Title: Serum metabolites in CLN3 exon 7–8 deletion versus wild-type Yucatan minipigs at 24 months

This comparison uses serum from 24-month-old Yucatan miniature pigs. One group carries a deletion of exons 7 and 8 of CLN3, the most common mutation in patients with juvenile Batten disease; the other is wild-type controls. At this age the animals are at a mid, symptomatic stage of disease. CLN3 encodes a lysosomal membrane protein whose loss causes a neurodegenerative lysosomal storage disorder. Serum was profiled with an untargeted LC-MS/MS metabolomics platform.

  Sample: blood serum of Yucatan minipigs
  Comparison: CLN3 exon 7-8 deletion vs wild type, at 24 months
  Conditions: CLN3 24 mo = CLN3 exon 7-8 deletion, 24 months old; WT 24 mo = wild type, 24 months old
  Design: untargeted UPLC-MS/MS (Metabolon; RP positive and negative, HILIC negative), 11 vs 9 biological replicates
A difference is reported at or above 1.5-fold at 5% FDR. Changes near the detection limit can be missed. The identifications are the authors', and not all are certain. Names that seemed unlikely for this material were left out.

Of 711 compounds compared, 2 were higher and 1 lower in “CLN3 24 mo” than in “WT 24 mo”.

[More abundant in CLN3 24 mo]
  Glycerophosphoinositol (tentative): 3.7×, 11/11 agree, q=3e-08
  Glycerophosphoethanolamine: 1.6×, 11/11 agree, q=0.001

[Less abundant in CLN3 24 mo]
  PC 18:1_22:6 (tentative): 2.4×, 11/11 agree, q=0.009

Glycerophosphoinositol and glycerophosphoethanolamine are both higher in CLN3-deficient animals. These are water-soluble glycerophosphodiesters released when phospholipids are fully deacylated. The study reports glycerophosphodiester elevation already at the presymptomatic 6-month stage. It reports nine mutant animals at this age, so the 11 mutant samples include repeat measurements from the same animals.